Serum metabolites of mice carrying gut microbiota from typically developing children (GC-MS)

Germ-free C57BL/6J mice were colonized with fecal microbiota from typically developing children and bred, and their offspring were sampled at postnatal day 45. Serum was obtained by heart puncture, deproteinized with methanol and profiled by gas chromatography–mass spectrometry after methoximation and trimethylsilylation. These mice were the control group for comparison with mice carrying microbiota from children with autism spectrum disorder.

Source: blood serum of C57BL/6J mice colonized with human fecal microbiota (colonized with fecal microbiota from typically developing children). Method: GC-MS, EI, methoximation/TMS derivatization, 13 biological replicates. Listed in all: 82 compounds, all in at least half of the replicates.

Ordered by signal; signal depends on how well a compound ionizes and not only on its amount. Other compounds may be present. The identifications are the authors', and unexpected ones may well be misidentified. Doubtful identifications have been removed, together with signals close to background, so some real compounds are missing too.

Glucose; Lactic acid; Phosphate; Urea; Palmitic acid; Glutamine; Taurine (tentative); Glycerol; myo-Inositol; Glycine; Cholesterol; Tryptophan; Serine; Citric acid; Leucine; Ornithine; Linoleic acid; Oleic acid; Stearic acid; Proline.
Threonine; Methionine; Isoleucine; Pyruvic acid; Valine; Mannose; 4-Hydroxyproline; Glycerol 3-phosphate; Glutamic acid; Ribose; Palmitoleic acid; Creatinine; Alanine; 1,5-Anhydrohexitol (tentative); Malic acid; Myristic acid; Cysteine; Docosahexaenoic acid; Fructose; Threonic acid (tentative).
Ribonic acid (tentative); Phenylalanine; Heptadecanoic acid; Ribitol; 2-Oxoglutaric acid; 2-Hydroxy-3-methylbutyric acid (tentative); Hypotaurine; 3-Hydroxybutyric acid; Gluconic acid; Phosphoethanolamine; MG 16:0 (tentative); Succinic acid; Arachidonic acid (tentative); Capric acid; Cystine; Fumaric acid; 2-Aminoadipic acid; Oxalic acid; MG 18:2 (tentative); Tyrosine.
MG 18:0; Arachidic acid; EPA (tentative); Aconitic acid; 2-Hydroxybutyric acid; Ethanolamine (tentative); Allantoin; 5-Aminopentanoic acid; Erythritol; Uridine; Ketoleucine; alpha-Tocopherol (tentative); Nicotinic acid; Campesterol; Behenic acid; Glyceric acid; Hypoxanthine; Lignoceric acid (tentative); Nicotinamide; Xylitol.
Glycolic acid; Daidzein.

Glucose, lactic acid and urea dominate, followed by amino acids such as glutamine, glycine, tryptophan and serine, as expected for circulating blood. Several names, including taurine and arachidonic acid, are tentative identifications. Daidzein, a soy isoflavone, likely comes from the chow.